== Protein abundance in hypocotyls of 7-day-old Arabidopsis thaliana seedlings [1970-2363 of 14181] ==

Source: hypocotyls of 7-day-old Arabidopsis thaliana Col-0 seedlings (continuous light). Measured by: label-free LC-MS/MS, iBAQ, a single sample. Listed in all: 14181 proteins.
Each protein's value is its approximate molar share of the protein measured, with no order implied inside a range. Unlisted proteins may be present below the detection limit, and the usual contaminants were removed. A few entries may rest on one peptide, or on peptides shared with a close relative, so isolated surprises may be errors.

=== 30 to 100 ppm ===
4-coumarate--CoA ligase 1 (4CL1); 4-coumarate--CoA ligase-like 7 (4CLL7); Indole-3-acetaldehyde oxidase (AAO2); Choline/ethanolaminephosphotransferase 2 (AAPT2); ABC transporter F family member 4 (ABCF4); ABC transporter I family member 10 (ABCI10); Iron-sulfur cluster assembly SufBD family protein ABCI8, chloroplastic (ABCI8); Calcium-transporting ATPase 4, plasma membrane-type (ACA4); Acetyl-CoA acetyltransferase 1 (ACCT1); Thermospermine synthase ACAULIS5 (ACL5); Alpha-galactosidase 2 (AGAL2).
ADP-ribosylation factor GTPase-activating protein AGD5 (AGD5); Protein argonaute 4 (AGO4); ATPase 2, plasma membrane-type (AHA2); Protein AIG2 C (AIG2C); AIG2-like protein B (AIG2LB); AMP deaminase (AMPD); AP-1 complex subunit mu-2 (AP1M2); AP-4 complex subunit mu (AP4M); Adenylyl-sulfate kinase 2, chloroplastic (APK2); L-arabinokinase (ARA1); ADP-ribosylation factor 3 (ARF3).
Large ribosomal subunit protein uL3y (ARP2); Actin-related protein 7 (ARP7); Anthranilate synthase alpha subunit 1, chloroplastic (ASA1); Alpha-soluble NSF attachment protein 2 (ASNAP2); Uncharacterized protein (At1g02816); Aldo/keto reducatase family protein (At1g04420); Probable methyltransferase PMT8 (At1g04430); UBA domain-containing protein (At1g04850); Ubiquitin-like modifier-activating enzyme 5 (At1g05350); 3-hydroxyisobutyryl-CoA hydrolase-like protein 5 (At1g06550); Pyridoxal phosphate homeostasis protein (At1g11930).
Flavin-containing monooxygenase FMO GS-OX-like 2 (At1g12200); Uncharacterized protein (At1g18060); Germin-like protein subfamily T member 2 (At1g18980); Probable protein phosphatase 2C 9 (At1g22280); Phospho-2-dehydro-3-deoxyheptonate aldolase (At1g22410); (thale cress) hypothetical protein (At1g23440); At1g24050/T23E23_11 (At1g24050); BZIP transcription factor, putative (DUF1664) (At1g24267); Uncharacterized protein At1g25420 (At1g25420); 50S ribosomal protein L34 (At1g29040); AP-4 complex subunit epsilon (At1g31730).
Polypyrimidine tract-binding protein homolog 3 (At1g43190); YbaK/aminoacyl-tRNA synthetase-associated domain-containing protein (At1g44835); Putative DNA-binding protein At1g48610 (At1g48610); (thale cress) hypothetical protein (At1g52670); Dihydrolipoyllysine-residue acetyltransferase component 3 of pyruvate dehydrogenase complex, mitochondrial (At1g54220); WAS/WASL-interacting family protein (At1g55160); AT1G56050; Peptidase C15, pyroglutamyl peptidase I-like protein (At1g56700); FAD/NAD(P)-binding oxidoreductase family protein (At1g57770); AP-1 complex subunit gamma-2 (At1g60070); Uncharacterized GPI-anchored protein At1g61900 (At1g61900).
Molybdate-anion transporter (At1g64650); NAD(P)-binding Rossmann-fold superfamily protein (At1g66130); Transmembrane emp24 domain-containing protein p24delta10 (At1g69460); Prolyl endopeptidase (At1g76140); Translation initiation factor IF-2 like protein (At1g76810); At1g77670 (At1g77670); NADH dehydrogenase [ubiquinone] 1 beta subcomplex subunit 7 (At2g02050); NAD(P)-binding Rossmann-fold superfamily protein (At2g02400); Transmembrane protein 256 homolog (At2g04900); Damage-control phosphatase At2g17340 (At2g17340); Riboflavin synthase (At2g20690).
Uricase (At2g26230); NADH dehydrogenase [ubiquinone] 1 alpha subcomplex subunit 13-B (At2g33220); Alpha/beta-Hydrolases superfamily protein (At2g36290); (thale cress) hypothetical protein (At2g36835); phosphoribosylaminoimidazole carboxylase (At2g37690); Cysteine sulfinate desulfinase/cysteine desulfurase and related enzymes (At2g43945); At2g44210/F4I1.2 (At2g44210); (thale cress) hypothetical protein (At2g44310); NPL4-like protein 2 (At2g47970); ATP synthase E chain (At3g01130); Probable inactive receptor kinase At3g02880 (At3g02880).
Tryptophan--tRNA ligase, cytoplasmic (At3g04600); Transmembrane protein (At3g07460); Peptide N-acetyl-beta-D-glucosaminyl asparaginase amidase A N-terminal domain-containing protein (At3g14920); NADH dehydrogenase [ubiquinone] 1 beta subcomplex subunit 10-B (At3g18410); Uncharacterized protein (At3g20100); Alpha-galactosidase (At3g26380); Alcohol dehydrogenase-like protein (At3g26760); Alpha/beta-Hydrolases superfamily protein (At3g47590); soluble epoxide hydrolase (At3g51000); Pyruvate kinase (At3g52990); Nodulin / glutamate-ammonia ligase-like protein (At3g53180).
Rhodanese/Cell cycle control phosphatase superfamily protein (At3g59780); Allyl alcohol dehydrogenase-like protein (At3g59840); Palmitoyl-protein thioesterase 1 (At3g60340); Uncharacterized protein At3g61260 (At3g61260); AT3g62110 (At3g62110); NADH dehydrogenase [ubiquinone] iron-sulfur protein 5-B (At3g62790); Putative lipid-binding protein At4g00165 (At4g00165); TolB protein-like protein (At4g01870); Coatomer subunit zeta-3 (At4g08520); AT4G16060; AT4G17720.
Cytochrome-c oxidase/ electron carrier (At4g21105); (thale cress) hypothetical protein (At4g21620); Band 7 domain-containing protein (At4g27585); Rhodanese-like domain-containing protein 14, chloroplastic (At4g27700); PfkB-like carbohydrate kinase family protein (At4g28706); (thale cress) hypothetical protein (At4g29480); S-adenosyl-L-methionine-dependent methyltransferases superfamily protein (At4g29590); FGGY carbohydrate kinase domain-containing protein (At4g30310); Probable carbohydrate esterase At4g34215 (At4g34215); Phosphatidylinositol-specific phospholipase C X domain-containing protein (At4g34920); AT4G38350.
(thale cress) hypothetical protein (At4g38690); PEBP (Phosphatidylethanolamine-binding protein) family protein (At5g01300); AT5G04750; non-specific serine/threonine protein kinase (At5g08160); AT5G08540; ER membrane protein complex subunit 4 (At5g10780); Classical AGP protein (At5g11680); (thale cress) hypothetical protein (At5g14120); Thioredoxin F2, chloroplastic (At5g16400); Uncharacterized GPI-anchored protein At5g19230 (At5g19230); Translation initiation factor eIF2B subunit gamma (At5g19485).
Uncharacterized protein (At5g19860); Homoserine dehydrogenase (At5g21060); (thale cress) hypothetical protein (At5g23400); Uncharacterized protein (At5g24460); Uncharacterized protein At5g24710 (At5g24710); Heparanase-like protein 3 (At5g34940); AT5G37360; AB hydrolase-1 domain-containing protein (At5g38520); Cysteine--tRNA ligase 2, cytoplasmic (At5g38830); Uncharacterized protein At5g40450 (At5g40450); Berberine bridge enzyme-like 26 (At5g44400).
Probable fructokinase-7 (At5g51830); At5g52190 (At5g52190); Trafficking protein particle complex subunit (At5g54750); (thale cress) hypothetical protein (At5g55530); Glucan endo-1,3-beta-glucosidase 6 (At5g58090); 1-aminocyclopropane-1-carboxylate oxidase homolog 12 (At5g59540); Probable quinone oxidoreductase (At5g61510); AT5G65760; Succinate dehydrogenase assembly factor 4, mitochondrial (At5g67490); ATARFC1; Probable pterin-4-alpha-carbinolamine dehydratase, chloroplastic (ATP1).
ATP synthase protein MI25 (ATP4); NADPH--cytochrome P450 reductase 1 (ATR1); Glycerol-3-phosphate acyltransferase, chloroplastic (ATS1); Embryo-specific protein ATS3A (ATS3A); ATSEH; Defensin-like protein 193 (ATTI2); NEDD8-activating enzyme E1 regulatory subunit AXR1 (AXR1); Beta-amylase 3, chloroplastic (BAM3); Beta-galactosidase 4 (BGAL4); Beta-galactosidase 8 (BGAL8); Beta-glucosidase 21 (BGLU21).
Probable inactive beta-glucosidase 25 (BGLU25); Beta-glucosidase 42 (BGLU42); Brefeldin A-inhibited guanine nucleotide-exchange protein 5 (BIG5); DExH-box ATP-dependent RNA helicase DExH12 (BRR2A); Probable beta-D-xylosidase 2 (BXL2); Probable beta-D-xylosidase 6 (BXL6); Protein CANDIDATE G-PROTEIN COUPLED RECEPTOR 7 (CAND7); Serine/threonine-protein kinase 52 (CBC2); CBS domain-containing protein CBSX2, chloroplastic (CBSX2); Protein CDI (CDI); Cyclin-dependent kinase F-1 (CDKF-1).
KDEL-tailed cysteine endopeptidase CEP3 (CEP3); Pre-mRNA cleavage factor Im 25 kDa subunit 2 (CFIS2); Probable pectin methylesterase CGR3 (CGR3); Clathrin heavy chain 1 (CHC1); Casein kinase II subunit alpha-4, chloroplastic (CKA4); Chlorophyllase-1 (CLH1); Protein CLMP1 (CLMP1); ATP-dependent Clp protease proteolytic subunit 2, mitochondrial (CLPP2); ATP-dependent Clp protease ATP-binding subunit CLPT2, chloroplastic (CLPT2); Probable methyltransferase At1g29790 (CLSC5); N-carbamoylputrescine amidase (CPA).
Calcium-dependent protein kinase 5 (CPK5); Calreticulin-3 (CRT3); COP9 signalosome complex subunit 3 (CSN3); Cold shock protein 2 (CSP2); Citrate synthase 2, peroxisomal (CSY2); Cytochrome c1 2, heme protein, mitochondrial (CYC1-2); Cyclase-like protein 2 (CYCLASE2); Peptidyl-prolyl cis-trans isomerase CYP18-1 (CYP18-1); Peptidyl-prolyl cis-trans isomerase CYP28, chloroplastic (CYP28); CYP706A6; Cytochrome P450 71B2 (CYP71B2).
Cytochrome P450 71B6 (CYP71B6); Cytochrome P450 71B7 (CYP71B7); Cytochrome P450 84A1 (CYP84A1); Cytochrome P450 98A3 (CYP98A3); 4-hydroxy-tetrahydrodipicolinate reductase 1, chloroplastic (DAPB1); mRNA-decapping enzyme subunit 2 (DCP2); Protease Do-like 8, chloroplastic (DEGP8); Dirigent protein 7 (DIR7); Dirigent protein 9 (DIR9); Dof zinc finger protein DOF2.4 (DOF2.4); Phosphoglucan phosphatase DSP4, chloroplastic (DSP4).
Deoxyuridine 5'-triphosphate nucleotidohydrolase (DUT); Calcium-transporting ATPase 1, endoplasmic reticulum-type (ECA1); Enoyl-CoA hydratase 2, peroxisomal (ECH2); Probable enoyl-CoA hydratase 1, peroxisomal (ECHIA); Enoyl-CoA delta isomerase 3 (ECI3); Eukaryotic translation initiation factor isoform 4G-1 (EIF(ISO)4G1); Eukaryotic translation initiation factor 4E-1 (EIF4E1); ER membrane protein complex subunit 8/9 homolog (EMB2731); Threonine--tRNA ligase, chloroplastic/mitochondrial 2 (EMB2761); Alanine--tRNA ligase, chloroplastic/mitochondrial (EMB86); Cytosolic enolase 3 (ENO3).
DnaJ protein ERDJ2A (ERDJ2A); DnaJ protein ERDJ3B (ERDJ3B); Electron transfer flavoprotein subunit alpha, mitochondrial (ETFA); Fatty acid amide hydrolase (FAAH); Stearoyl-[acyl-carrier-protein] 9-desaturase 7, chloroplastic (FAB2); Fatty-acid-binding protein 3, chloroplastic (FAP3); Protein FATTY ACID EXPORT 1, chloroplastic (FAX1); Fructose-bisphosphate aldolase 5, cytosolic (FBA5); GEM-like protein 1 (FIP1); Cell division protein FtsZ homolog 2-1, chloroplastic (FTSZ2-1); Alpha-L-fucosidase 2 (FUC95A).
Glucose-6-phosphate 1-dehydrogenase 6, cytoplasmic (G6PD6); Glutamyl-tRNA(Gln) amidotransferase subunit B, chloroplastic/mitochondrial (GATB); Glycerophosphodiester phosphodiesterase GDPDL1 (GDPDL1); GDP-L-fucose synthase 1 (GER1); ATPase GET3A (GET3A); Gamma-glutamylcyclotransferase 2-3 (GGCT2;3); UDP-N-acetylglucosamine diphosphorylase 1 (GLCNAC1PUT1); Glutamine synthetase cytosolic isozyme 1-1 (GLN1-1); Germin-like protein subfamily 2 member 4 (GLP10); Ferredoxin-dependent glutamate synthase 2, chloroplastic (GLU2); Glycerol-3-phosphate 2-O-acyltransferase 4 (GPAT4).
(DL)-glycerol-3-phosphatase 1, mitochondrial (GPP1); 14-3-3-like protein G-BOX factor 14 kappa (GRF8); Monothiol glutaredoxin-S15, mitochondrial (GRXS15); Glutathione S-transferase U7 (GSTU7); Protein HIGH ARSENIC CONTENT 1, mitochondrial (HAC1); Zinc finger BED domain-containing protein DAYSLEEPER (HAT); Fe-S cluster assembly factor HCF101, chloroplastic (HCF101); Histone deacetylase HDT1 (HDT1); Protein HHL1, chloroplastic (HHL1); Heavy metal-associated isoprenylated plant protein 39 (HIPP39); Protein HLB1 (HLB1).
HON5; Leucine-rich repeat receptor protein kinase HPCA1 (HPCA1); Hexokinase-2 (HXK2); Isocitrate dehydrogenase [NAD] catalytic subunit 6, mitochondrial (IDH6); 3-isopropylmalate dehydrogenase 3, chloroplastic (IMDH3); Importin subunit alpha-6 (IMPA6); Phosphatase IMPL1, chloroplastic (IMPL1); Inositol polyphosphate multikinase beta (IPK2b); 2-C-methyl-D-erythritol 4-phosphate cytidylyltransferase, chloroplastic (ISPD); Iron-sulfur cluster assembly protein 1 (ISU1); Jacalin-related lectin 20 (JAL20).
Lysine-specific demethylase JMJ30 (JMJ30); Probable esterase KAI2 (KAI2); SNF1-related protein kinase catalytic subunit alpha KIN10 (KIN10); Kinesin-like protein KIN-14A (KIN14A); Protein KINESIN LIGHT CHAIN-RELATED 1 (KLCR1); Kunitz trypsin inhibitor 1 (KTI1); Long chain acyl-CoA synthetase 7, peroxisomal (LACS7); Probable desiccation-related protein LEA14 (LEA14); Sm-like protein LSM2 (LSM2); Methionine aminopeptidase 1A (MAP1A); Protein METHYLENE BLUE SENSITIVITY 2 (MBS2).
Methylcrotonoyl-CoA carboxylase beta chain, mitochondrial (MCCB); Monodehydroascorbate reductase 4, peroxisomal (MDAR4); Methylesterase 9 (MES9); MAR-binding filament-like protein 1 (MFP1); Mitogen-activated protein kinase kinase 2 (MKK2); Mitogen-activated protein kinase 6 (MPK6); Probable mitochondrial-processing peptidase subunit alpha-2, chloroplastic/mitochondrial (MPPalpha2); Histone-binding protein MSI1 (MSI1); Peptide methionine sulfoxide reductase B1, chloroplastic (MSRB1); N-terminal acetyltransferase A complex catalytic subunit NAA10 (NAA10); Nicotianamine synthase 1 (NAS1).
Cytosolic Fe-S cluster assembly factor NBP35 (NBP35); NAD(P)H-quinone oxidoreductase subunit K, chloroplastic (ndhK); NQR; DNA-directed RNA polymerases II, IV and V subunit 3 (NRPB3); Thiohydroximate-O-sulfate sulfur/sulfate-lyase (nitrile-forming) NSP5 (NSP5); Thioredoxin reductase 1, mitochondrial (NTR1); Nudix hydrolase 1 (NUDT1); Outer envelope pore protein 37, chloroplastic (OEP37); OMTF3; 12-oxophytodienoate reductase 3 (OPR3); Oligopeptide transporter 3 (OPT3).
Glutamate--tRNA ligase, chloroplastic/mitochondrial (OVA3); Glutamine--tRNA ligase, cytoplasmic (OVA9); Protein IN CHLOROPLAST ATPASE BIOGENESIS, chloroplastic (PAB); Proteasome subunit alpha type-1-B (PAF2); Probable plastid-lipid-associated protein 13, chloroplastic (PAP13); Probable plastid-lipid-associated protein 8, chloroplastic (PAP8); Serine/threonine-protein phosphatase 5 (PAPP5); Bifunctional aspartate aminotransferase and glutamate/aspartate-prephenate aminotransferase (PAT); Peroxidase 47 (PER47); Peroxidase 73 (PER73); Peroxisomal membrane protein 11D (PEX11D).
Prefoldin subunit 2 (PFD2); Pyrophosphate--fructose 6-phosphate 1-phosphotransferase subunit beta 2 (PFP-BETA2); 6-phosphogluconolactonase 3, chloroplastic (PGL3); Prohibitin-1, mitochondrial (PHB1); Aquaporin PIP2-3 (PIP2-3); Plastidial pyruvate kinase 3, chloroplastic (PKP3); Plastidal glycolate/glycerate translocator 1, chloroplastic (PLGG1); Patatin-like protein 1 (PLP1); Probable pectinesterase/pectinesterase inhibitor 44 (PME44); Phosphomevalonate kinase, peroxisomal (PMK); Polyribonucleotide nucleotidyltransferase 1, chloroplastic (PNP1).
Serine/threonine-protein phosphatase PP2A-1 catalytic subunit (PP2A1); Protein PHLOEM PROTEIN 2-LIKE A8 (PP2A8); PsbP domain-containing protein 3, chloroplastic (PPD3); PsbP domain-containing protein 4, chloroplastic (PPD4); PsbP domain-containing protein 6, chloroplastic (PPD6); PRA1 family protein B1 (PRA1B1); PRA1 family protein B2 (PRA1B2); Protein pleiotropic regulatory locus 1 (PRL1); Probable histone-arginine methyltransferase 1.3 (PRMT13); Pre-mRNA-processing factor 19 homolog 1 (PRP19A); Pinoresinol reductase 2 (PRR2).
Ribose-phosphate pyrophosphokinase 5, chloroplastic (PRS5); Photosystem I reaction center subunit psaK, chloroplastic (PSAK); Phosphoserine aminotransferase 2, chloroplastic (PSAT2); Photosystem II 10 kDa polypeptide, chloroplastic (PSBR); Phosphoribosylamine--glycine ligase, chloroplastic (PUR2); Phosphoribosylformylglycinamidine cyclo-ligase, chloroplastic (PUR5); Phosphoribosylaminoimidazole-succinocarboxamide synthase, chloroplastic (PUR7); Plant UBX domain-containing protein 4 (PUX4); Vesicle-associated protein 1-2 (PVA12); Dihydroorotate dehydrogenase (quinone), mitochondrial (PYRD); Ras-related protein RABA2c (RABA2C).
Ras-related protein RABF1 (RABF1); Ras-related protein RABG3a (RABG3A); Small ribosomal subunit protein RACK1y (RACK1B); Protein RAE1 (RAE1); Ran-binding protein 1 homolog c (RANBP1C); Glycine-rich RNA-binding protein 3, mitochondrial (RBG3); NEDD8-conjugating enzyme Ubc12 (RCE1); RGG repeats nuclear RNA binding protein A (RGGA); DEAD-box ATP-dependent RNA helicase 6 (RH6); DEAD-box ATP-dependent RNA helicase 8 (RH8); Large ribosomal subunit protein uL22z (RPL17A).
Large ribosomal subunit protein eL24z (RPL24A); Large ribosomal subunit protein uL6x (RPL9D); 26S proteasome non-ATPase regulatory subunit 12 homolog A (RPN5A); DNA-directed RNA polymerase subunit alpha (rpoA); Large ribosomal subunit protein P1w (RPP1A); Small ribosomal subunit protein uS2c (rps2); Small ribosomal subunit protein eS21y (RPS21C); Small ribosomal subunit protein uS3x (RPS3C); Small ribosomal subunit protein eS6z (RPS6A); 26S proteasome regulatory subunit 6A homolog A (RPT5A); Serine/arginine-rich splicing factor RS41 (RS41).
Small COPII coat GTPase SAR1B (SAR1B); Subtilisin-like protease SBT4.14 (SBT4.14); Short-chain dehydrogenase/reductase 2b (SDR2b); Protein transport protein SEC23 B (SEC23B); Protein transport protein SEC24 B (SEC24B); Galactolipid galactosyltransferase SFR2, chloroplastic (SFR2); SKP1-like protein 1B (SKP1B); SEC1 family transport protein SLY1 (SLY1); Small nuclear ribonucleoprotein SmD3b (SMD3B); 24-methylenesterol C-methyltransferase 2 (SMT2); Stromal processing peptidase, chloroplastic (SPP).
Signal recognition particle subunit SRP54 3 (SRP-54C); Protein STRICTOSIDINE SYNTHASE-LIKE 4 (SSL4); SEC12-like protein 2 (STL2P); Syntaxin-132 (SYP132); Synaptotagmin-5 (SYT5); Tyrosine aminotransferase (TAT); Mitochondrial import inner membrane translocase subunit TIM23-2 (TIM23-2); Mitochondrial import inner membrane translocase subunit TIM44-2 (TIM44-2); Transmembrane 9 superfamily member 11 (TMN11); Tubulin beta-8 chain (TUBB8); Tubulin gamma-1 chain (TUBG1).
Ubiquitin-conjugating enzyme E2 14 (UBC14); Ubiquitin-conjugating enzyme E2 4 (UBC4); Ubiquitin C-terminal hydrolase 12 (UBP12); Ubiquitin carboxyl-terminal hydrolase 14 (UBP14); UDP-glucose:glycoprotein glucosyltransferase (UGGT); UDP-glycosyltransferase 72B3 (UGT72B3); UDP-glycosyltransferase 87A1 (UGT87A1); UDP-glucuronic acid decarboxylase 1 (UXS1); Enhancer of mRNA-decapping protein 4 (VCS); Violaxanthin de-epoxidase, chloroplastic (VDE1); V-type proton ATPase subunit a2 (VHA-a2).
V-type proton ATPase subunit c''1 (VHA-c''1); Serine/threonine-protein kinase VIK (VIK); Membrane-associated protein VIPP1, chloroplastic (VIPP1); Villin-3 (VLN3); Vacuolar protein sorting-associated protein 26B (VPS26B); Cysteine protease XCP2 (XCP2); Protein YCF54, chloroplastic (YCF54); VAMP-like protein YKT61 (YKT61); Zeaxanthin epoxidase, chloroplastic (ZEP).